# MLCL 54:6

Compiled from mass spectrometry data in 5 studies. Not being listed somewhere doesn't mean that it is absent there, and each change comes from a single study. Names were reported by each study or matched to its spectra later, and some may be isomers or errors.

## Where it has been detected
heart left ventricle (Homo sapiens): 1 study
skin fibroblasts (Homo sapiens): 1 study
gastrocnemius muscle (Mus musculus): 1 study
heart (Mus musculus): 1 study
brown adipose tissue (Mus musculus): 1 study